Title: Isocaproic acid

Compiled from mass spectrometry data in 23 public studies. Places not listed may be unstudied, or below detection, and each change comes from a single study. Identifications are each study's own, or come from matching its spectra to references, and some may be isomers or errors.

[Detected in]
• feces (Homo sapiens) | 4 studies
• blood plasma (Homo sapiens) | 3 studies
• blood serum (Homo sapiens) | 2 studies
• feces (Mus musculus) | 2 studies
• rectal contents (Bos taurus) | 1 study
• rumen fluid (Bos taurus) | 1 study
• feces (Felis catus) | 1 study
• colostrum (Homo sapiens) | 1 study
• nasopharynx (Homo sapiens) | 1 study
• hepatocellular carcinoma (Mus musculus) | 1 study
• liver (Mus musculus) | 1 study
• blood serum (Mus musculus) | 1 study
• colonic contents (Ovis aries) | 1 study
• cecal content (Rattus norvegicus) | 1 study
• blood serum (Rattus norvegicus) | 1 study
• blood serum (Sus scrofa) | 1 study
• compost (microbial community) | 1 study

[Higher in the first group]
• after maximal exercise vs at rest, endurance athletes — venous blood serum of healthy adult men — 2.5x (n=11)
• after maximal exercise vs at rest, natural bodybuilders — venous blood serum of healthy adult men — 2.1x (n=9)
• ionizing radiation vs sham — feces of mice — 3.5x (n=5)